Title: dATP

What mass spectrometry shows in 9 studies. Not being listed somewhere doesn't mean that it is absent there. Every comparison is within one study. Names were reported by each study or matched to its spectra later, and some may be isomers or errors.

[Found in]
- embryo (Anopheles gambiae) — 1 study
- cultured cells (Escherichia coli) — 1 study
- H1792 cells (Homo sapiens) — 1 study
- pluripotent stem cells (Homo sapiens) — 1 study
- definitive endoderm (Homo sapiens) — 1 study
- HEK293T cells (Homo sapiens) — 1 study
- MIA PaCa-2 cells (Homo sapiens) — 1 study
- SCC13 cells (Homo sapiens) — 1 study
- small cell lung cancer cells (Homo sapiens) — 1 study
- NRK-49F cells (Rattus norvegicus) — 1 study

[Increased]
- definitive endoderm cells differentiated from human pluripotent stem cells vs human pluripotent stem cells; definitive endoderm vs pluripotent stem cells, wild type: 1.9-fold (n=8)